**Lauric acid**

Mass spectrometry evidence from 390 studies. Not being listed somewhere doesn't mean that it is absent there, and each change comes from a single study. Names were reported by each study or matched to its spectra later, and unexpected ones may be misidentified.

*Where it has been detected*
• blood plasma (Homo sapiens)  40 studies
• blood serum (Homo sapiens)  35 studies
• blood serum (Mus musculus)  30 studies
• feces (Homo sapiens)  21 studies
• liver (Mus musculus)  21 studies
• feces (Mus musculus)  18 studies
• blood plasma (Mus musculus)  6 studies
• heart (Mus musculus)  6 studies
• cecal contents (Mus musculus)  5 studies
• cecal contents (Gallus gallus)  4 studies
• colon contents (Mus musculus)  4 studies
• head (Drosophila melanogaster)  3 studies
• longissimus dorsi muscle (Ovis aries)  3 studies
• liver (Rattus norvegicus)  3 studies
• blood serum (Rattus norvegicus)  3 studies
• blood plasma (Rattus norvegicus)  3 studies
• blood serum (Sus scrofa)  3 studies
• rumen fluid (Bos taurus)  2 studies
• blood plasma (Bos taurus)  2 studies
• milk (Bos taurus)  2 studies
• intestinal contents (Cyprinus carpio)  2 studies
• blood plasma (Equus caballus)  2 studies
• cultured cells (Escherichia coli)  2 studies
• saliva (Homo sapiens)  2 studies
• synovial fluid (Homo sapiens)  2 studies
• breast milk (Homo sapiens)  2 studies
• intestinal contents (Larimichthys crocea)  2 studies
• hippocampus (Mus musculus)  2 studies
• hepatocellular carcinoma (Mus musculus)  2 studies
• kidney (Mus musculus)  2 studies
• cultured cells (Pseudomonas aeruginosa)  2 studies
• cultured cells (Saccharomyces cerevisiae)  2 studies
• cultured cells (Salmonella enterica)  2 studies
• leaf (Solanum tuberosum)  2 studies
• cultured cells (Staphylococcus aureus)  2 studies
• cultured cells (Streptococcus pneumoniae)  2 studies
• salivary gland (Aedes aegypti)  1 study
• cultured cells (Aeromonas veronii)  1 study
• skin (Ahaetulla prasina)  1 study
• milk (Ailuropoda melanoleuca)  1 study
• skin (Anas platyrhynchos)  1 study
• larva (Anisakis simplex)  1 study
• root (Arabidopsis thaliana)  1 study
• leaf (Arabidopsis thaliana)  1 study
• leaf (Avena sativa)  1 study
• coelomic fluid (Azumapecten farreri)  1 study
• cultured cells (Bacteria)  1 study
• whole organism (Bombyx mori)  1 study
• whole larva (Bombyx mori)  1 study
• sperm (Bos javanicus)  1 study
• feces (Bos taurus)  1 study
• jejunal contents (Bos taurus)  1 study
• rectal contents (Bos taurus)  1 study
• colostrum (Bos taurus)  1 study
• kefir (Bos taurus)  1 study
• mammary gland (Bos taurus)  1 study
• blood serum (Bos taurus)  1 study
• leaf (Camellia lanceoleosa)  1 study
• root (Camellia lanceoleosa)  1 study
• stem (Camellia lanceoleosa)  1 study
• flower (Camellia lanceoleosa)  1 study
• seed coat (Camellia lanceoleosa)  1 study
• seed kernel (Camellia lanceoleosa)  1 study
• cultured cells (Candida glabrata)  1 study
• cultured cells (Candidozyma auris)  1 study
• ovary (Canis lupus familiaris)  1 study
• blood serum (Canis lupus familiaris)  1 study
• semen (Capra hircus)  1 study
• skin (Capra hircus)  1 study
• rumen fluid (Capra hircus)  1 study
• rectal contents (Capra hircus)  1 study
• blood serum (Capra hircus)  1 study
• ovary (Capra hircus)  1 study
• feces (Cervus elaphus)  1 study
• whole plant (Cremastra appendiculata)  1 study
• needle (Cryptomeria fortunei)  1 study
• carcass (Drosophila melanogaster)  1 study
• gut (Drosophila melanogaster)  1 study
• whole body (Drosophila melanogaster)  1 study
• brain (Eleutheronema tetradactylum)  1 study
• milk (Equus asinus)  1 study
• milk (Equus caballus)  1 study
• feces (Felis catus)  1 study
• lung (Gallus gallus)  1 study
• lung (Gallus gallus with Avian orthoavulavirus 1)  1 study
• blood serum (Gallus gallus)  1 study
• liver (Gallus gallus)  1 study
• tempeh (Glycine max with Rhizopus sp.)  1 study
• nasal cavity (Homo sapiens)  1 study
• HONE-1 cells (Homo sapiens)  1 study
• HCCLM3 cells (Homo sapiens)  1 study
• nasal lavage fluid (Homo sapiens)  1 study
• aortic valve (Homo sapiens)  1 study
• HEK293T cells (Homo sapiens)  1 study
• seminal plasma (Homo sapiens)  1 study
• HCT116 cells (Homo sapiens)  1 study
• Huh7 cells (Homo sapiens)  1 study
• H1792 cells (Homo sapiens)  1 study
• colostrum (Homo sapiens)  1 study
• diabetic foot ulcer (Homo sapiens with Staphylococcus aureus)  1 study
• colon (Homo sapiens)  1 study
• THLE-2 cells (Homo sapiens)  1 study
• left atrial appendage (Homo sapiens)  1 study
• cerebrospinal fluid (Homo sapiens)  1 study
• tear fluid (Homo sapiens)  1 study
• platelets (Homo sapiens)  1 study
• N/TERT-1 cells (Homo sapiens)  1 study
• A549 cells (Homo sapiens)  1 study
• A549 cells (Homo sapiens with Alphainfluenzavirus influenzae)  1 study
• 786-O xenograft tumor (Homo sapiens with Mus musculus)  1 study
• pluripotent stem cells (Homo sapiens)  1 study
• definitive endoderm (Homo sapiens)  1 study
• kidney (Homo sapiens)  1 study
• biliary organoids (Homo sapiens)  1 study
• breast (Homo sapiens)  1 study
• Jurkat cells (Homo sapiens)  1 study
• PC-3M cells (Homo sapiens)  1 study
• patient-derived xenograft tumor (Homo sapiens with Mus musculus)  1 study
• breast tumor (Homo sapiens)  1 study
• meconium (Homo sapiens)  1 study
• oropharynx (Homo sapiens)  1 study
• uterine fluid (Homo sapiens)  1 study
• semen (Homo sapiens)  1 study
• MCF-7 cells (Homo sapiens)  1 study
• MDA-MB-231 cells (Homo sapiens)  1 study
• milk (Homo sapiens)  1 study
• esophageal squamous cell carcinoma cells (Homo sapiens)  1 study
• nasal mucus (Homo sapiens)  1 study
• follicular fluid (Homo sapiens)  1 study
• urine (Homo sapiens)  1 study
• pancreas (Homo sapiens)  1 study
• cultured cells (Klebsiella pneumoniae)  1 study
• bud (Lycium barbarum)  1 study
• colon (Macaca fascicularis)  1 study
• feces (Manis javanica with Manis pentadactyla)  1 study
• chondrocytes (Mus musculus)  1 study
• duodenal contents (Mus musculus)  1 study
• jejunal contents (Mus musculus)  1 study
• ileal contents (Mus musculus)  1 study
• enthesis interstitial fluid (Mus musculus)  1 study
• sperm (Mus musculus)  1 study
• hematopoietic stem cells (Mus musculus)  1 study
• femur (Mus musculus)  1 study
• heart left ventricle (Mus musculus)  1 study
• group 2 innate lymphoid cells (Mus musculus)  1 study
• Kupffer cells (Mus musculus)  1 study
• jejunum (Mus musculus)  1 study
• BV-2 cells (Mus musculus)  1 study
• tumor-associated macrophages (Mus musculus)  1 study
• 4T1 tumor (Mus musculus)  1 study
• tear fluid (Mus musculus)  1 study
• MSIE cells (Mus musculus)  1 study
• colon (Mus musculus)  1 study
• intestinal contents (Mus musculus)  1 study
• gastrocnemius muscle (Mus musculus)  1 study
• stomach (Mus musculus)  1 study
• inner ear (Mus musculus)  1 study
• epididymal white adipose tissue (Mus musculus)  1 study
• skeletal muscle (Mus musculus)  1 study
• visceral white adipose tissue (Mus musculus)  1 study
• fetal serum (Mus musculus)  1 study
• embryonic fibroblasts (Mus musculus)  1 study
• uterus (Mus musculus)  1 study
• blood serum (Mus musculus with Babesia microti)  1 study
• bone marrow monocytes (Mus musculus)  1 study
• brain (Mus musculus)  1 study
• blood plasma (Oryctolagus cuniculus)  1 study
• longissimus dorsi muscle (Oryctolagus cuniculus)  1 study
• abdominal aorta (Oryctolagus cuniculus)  1 study
• blood plasma (Ovis aries)  1 study
• colonic contents (Ovis aries)  1 study
• cheese (Ovis aries with Penicillium roqueforti)  1 study
• rhizome (Paris fargesii)  1 study
• rhizome (Paris forrestii)  1 study
• rhizome (Paris polyphylla)  1 study
• rhizome (Paris polyphylla var. yunnanensis)  1 study
• gill (Penaeus vannamei)  1 study
• hepatopancreas (Penaeus vannamei)  1 study
• phloem (Populus tremula)  1 study
• cambium (Populus tremula)  1 study
• expanding xylem (Populus tremula)  1 study
• mature xylem (Populus tremula)  1 study
• root (Populus tremula × Populus tremuloides)  1 study
• cultured cells (Pseudomonas putida)  1 study
• colon (Rattus norvegicus)  1 study
• feces (Rattus norvegicus)  1 study
• kidney (Rattus norvegicus)  1 study
• intestinal contents (Rattus norvegicus)  1 study
• flower (Salix songarica)  1 study
• leaf (Salix songarica)  1 study
• intestine (Seriola dumerili)  1 study
• shoot (Solanum tuberosum)  1 study
• tuber (Solanum tuberosum)  1 study
• cultured cells (Streptococcus pyogenes)  1 study
• cultured cells (Streptomyces clavuligerus)  1 study
• embryo (Strongylocentrotus purpuratus)  1 study
• oocytes (Sus scrofa)  1 study
• blood plasma (Sus scrofa)  1 study
• feces (Sus scrofa)  1 study
• ileal contents (Sus scrofa)  1 study
• placenta (Sus scrofa)  1 study
• milk (Sus scrofa)  1 study
• pupa (Telenomus remus)  1 study
• cultured cells (Tetraselmis chuii)  1 study
• cultured cells (Vibrio parahaemolyticus)  1 study
• agricultural soil (microbial community)  1 study
• rhizosphere soil (microbial community)  1 study
• pasture forage (microbial community)  1 study
• compost (microbial community)  1 study
• forest soil (microbial community)  1 study
• enrichment culture (microbial community)  1 study
• anammox biofilm (microbial community)  1 study
• rhizosphere soil (microbial community with Solanum lycopersicum)  1 study
• rhizosphere soil (microbial community with Solanum lycopersicum with Ralstonia solanacearum)  1 study
• rhizosphere (microbial community with Nicotiana tabacum)  1 study
• kefir (microbial community with Bos taurus)  1 study
• supragingival dental plaque (microbial community with Homo sapiens)  1 study
• hindgut (microbial community with Bombus terrestris)  1 study
• rhizosphere soil (microbial community with Glycine max)  1 study
• sediment porewater (microbial community)  1 study

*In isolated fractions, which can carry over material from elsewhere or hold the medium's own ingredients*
• cultured cells, extracellular vesicles (Alicyclobacillus acidoterrestris)  1 study
• duodenum, mucus (Camelus bactrianus)  1 study
• jejunum, mucus (Camelus bactrianus)  1 study
• ileum, mucus (Camelus bactrianus)  1 study
• cultured cells, culture medium (Enterococcus faecium)  1 study
• leaf, nanovesicles (Eruca vesicaria subsp. sativa)  1 study
• cultured cells, cell extract (Escherichia coli)  1 study
• cultured cells, outer membrane vesicles (Escherichia coli)  1 study
• root exudate (Haloxylon ammodendron)  1 study
• Huh7 cells, Golgi apparatus (Homo sapiens)  1 study
• glioblastoma stem cells, culture medium (Homo sapiens)  1 study
• glioblastoma stem cells, culture medium (Homo sapiens with Rattus norvegicus)  1 study
• U251 cells, endoplasmic reticulum (Homo sapiens)  1 study
• U251 cells, Golgi apparatus (Homo sapiens)  1 study
• brain, Golgi apparatus (Homo sapiens)  1 study
• cultured cells, culture medium (Lacticaseibacillus rhamnosus)  1 study
• cultured cells, culture medium (Limosilactobacillus fermentum)  1 study
• cultured cells, culture medium (Microcystis aeruginosa)  1 study
• root exudate (Oryza sativa)  1 study
• brain organoids, culture medium (Rattus norvegicus)  1 study
• cultured cells, culture medium (Rhizopus microsporus)  1 study
• cultured cells, extracellular vesicles (Shewanella oneidensis)  1 study
• cultured cells, culture medium (Streptomyces sp. HU2014)  1 study
• biological soil crust, soil water (microbial community)  1 study

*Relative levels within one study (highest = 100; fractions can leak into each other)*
• Camellia lanceoleosa: root 100, seed coat 24, stem 21, flower 14, down to leaf 6

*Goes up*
• EDTA blood plasma of adults | transplant recipients without GvHD (day 90) vs healthy sibling donors | 1.5-fold (n=31)
• EDTA blood plasma of adults | transplant recipients at acute GvHD onset vs healthy sibling donors | 1.7-fold (n=12)
• blood serum of mice | ketogenic diet vs chow, at baseline (0 h) | 2.4-fold (n=5)
• blood serum of adult male C57BL/6J mice | high-fat diet vs standard diet, wild type | 110-fold (n=4)
• blood serum of adult male C57BL/6J mice | high-fat diet vs standard diet, NQO1 transgenic | 95-fold (n=5)
• blood serum of Holstein dairy cattle | summer heat stress vs normal conditions, growing heifers | 2-fold (n=6)
• blood serum of 87-week-old female C57BL/6J mice | calorie restriction (fasted overnight) vs ad libitum feeding (not fasted) | 2.8-fold (n=8)
• blood serum of 87-week-old female C57BL/6J mice | calorie restriction in two meals (fasted overnight) vs ad libitum feeding (not fasted) | 1.7-fold (n=8)
• blood serum of 87-week-old female C57BL/6J mice | 4 h time-restricted feeding (fasted overnight) vs ad libitum feeding (not fasted) | 1.9-fold (n=7)
• blood serum of 87-week-old female C57BL/6J mice | 8 h time-restricted feeding (fasted overnight) vs ad libitum feeding (not fasted) | 1.8-fold (n=7)
• conditioned MRS medium of Lacticaseibacillus rhamnosus M2b cultures | uric acid (6400 µmol/L, 48 h) vs MRS medium alone | 1.8-fold (n=6)
• Candida auris cells grown on agar plates | bcr1 deletion vs wild type, both on YPD | 1.9-fold (n=4)
• epididymal white adipose tissue of adult male C57BL/6J mice | high-fat diet vs standard diet, wild type | 19-fold (n=5)
• epididymal white adipose tissue of adult male C57BL/6J mice | high-fat diet vs standard diet, NQO1 transgenic | 21-fold (n=5)
• feces of Collaborative Cross mice | 8 weeks after transfer to LBNL (LBNL chow) vs at UNC (UNC chow) | 2.1-fold (n=48)
• feces of pet cats | alimentary small cell lymphoma vs healthy | 2.6-fold (n=11)
• feces of Gansu red deer (Cervus elaphus kansuensis) | wild vs captive red deer | 1.7-fold (n=6)
• human feces | infants vs their mothers | 3.3-fold (n=65)
• whole larvae of the parasitic nematode Anisakis simplex | L4 larvae (from dolphin) vs L3 larvae (from hake) | 2.6-fold (n=4)
• liver of adult male C57BL/6J mice | high-fat diet vs standard diet, wild type | 14-fold (n=5)
• liver of adult male C57BL/6J mice | high-fat diet vs standard diet, NQO1 transgenic | 18-fold (n=5)
• human PC-3M prostate cancer cells | KMT9α siRNA knockdown vs control siRNA (72 h) | 1.9-fold (n=6)
• rumen fluid of lactating Holstein cows vs rumen fluid of Holstein growing heifers | lactating cows vs growing heifers, normal period | 2.5-fold (n=6)
• skeletal muscle of adult male C57BL/6J mice | high-fat diet vs standard diet, wild type | 16-fold (n=5)
• skeletal muscle of adult male C57BL/6J mice | high-fat diet vs standard diet, NQO1 transgenic | 16-fold (n=5)
• visceral white adipose tissue of adult male C57BL/6J mice | high-fat diet vs standard diet, wild type | 26-fold (n=5)
• visceral white adipose tissue of adult male C57BL/6J mice | high-fat diet vs standard diet, NQO1 transgenic | 40-fold (n=5)
• bodies (thorax and abdomen) of adult male Drosophila melanogaster (w1118CS) | high sugar diet (7 days) vs control diet, both fasted | 2.6-fold (n=5)
• bodies (thorax and abdomen) of adult male Drosophila melanogaster (w1118CS) | high sugar diet (7 days) vs control diet, both refed with glucose | 2.5-fold (n=5)

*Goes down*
• abdominal aorta of New Zealand white rabbits | balloon-injury atherosclerosis vs sham operation | 2.6-fold (n=6)
• human blood serum | stage II clear cell RCC vs healthy controls | 1.6-fold (n=14)
• human blood serum | stage IV clear cell RCC vs healthy controls | 1.6-fold (n=24)
• blood serum of 24-week-old FVB mice | high-fat diet vs control diet, both Hi-MYC | 2.2-fold (n=6)
• blood serum of 7-week-old female C57BL/6 mice | Charles River (hyperparasitemia-susceptible) vs Jackson (resistant) vendor mice | 1.7-fold (n=6)
• blood serum of 87-week-old female C57BL/6J mice | calorie restriction in two meals vs in one meal, both fasted overnight | 1.6-fold (n=8)
• mid-brain segment including basal ganglia of C57BL/6 mice | postnatal day 56 vs postnatal day 21, vehicle-treated | 2.1-fold (n=6)
• right colon tissue from colorectal cancer patients | right-sided tubular adenocarcinoma vs normal right colon | 2-fold (n=10)
• Streptococcus suis ATCC 700794 cells grown in Todd-Hewitt broth to exponential phase | tylosin-selected macrolide-resistant strain vs sensitive parent strain | 2.7-fold (n=6)
• Candida auris cells grown on agar plates | glycerol (YPG) vs glucose (YPD) medium, bcr1 deletion | 1.7-fold (n=4)
• feces of mice | antibiotic treatment vs none, both PRV-infected (2 dpi) | 4-fold (n=4)
• feces of male BALB/c mice | sulfasalazine 500 mg/kg vs vehicle, both with 3% DSS colitis | 2.1-fold (n=8)
• hepatopancreas of Pacific white shrimp (Penaeus vannamei) | hemocyanin RNAi knockdown vs EGFP dsRNA control | 3.5-fold (n=10)
• whey of UHT cow milk fermented with kefir grains at 25 °C | 12 h kefir fermentation vs unfermented milk (0 h) | 3.3-fold (n=4)
• liver of mice after hepatic ischemia-reperfusion | Btg2 knockout vs wild type, both after hepatic ischemia-reperfusion | 1.5-fold (n=5)
• liver of male C57BL/6J mice | Malus hupehensis leaf extract (1.68 g/kg, 10 days) vs saline, both with carbon tetrachloride-induced liver injury | 2-fold (n=7)
• liver of C57BL/6 mice | postnatal day 56 vs postnatal day 21, vehicle-treated | 3.5-fold (n=6)
• pancreatic tissue from patients with pancreatic ductal adenocarcinoma | PDAC tumor vs non-tumor pancreatic tissue | 2.7-fold (n=33)
• rhizosphere soil of poplar plantations | low-rate biogas slurry (250 m3/ha/yr) vs untreated | 2.5-fold (n=3)
• tubers of greenhouse-grown diploid potato lines | late-maturing CE3027 vs early-maturing CE3130, both not grafted | 2.4-fold (n=5)

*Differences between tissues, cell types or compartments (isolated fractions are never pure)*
• tangential cryosections of the stem wood-forming zone of mature Populus tremula trees | expanding xylem vs cambium | 1.6-fold lower (n=5)
• Camellia lanceoleosa | flower vs leaf | 2.3-fold higher (n=3)
• tangential cryosections of the stem wood-forming zone of mature Populus tremula trees | mature xylem vs expanding xylem | 1.5-fold lower (n=5)
• Camellia lanceoleosa | root vs leaf | 15-fold higher (n=3)
• Camellia lanceoleosa | seed kernel vs seed coat | 1.9-fold lower (n=3)
• Camellia lanceoleosa | stem vs leaf | 3.6-fold higher (n=3)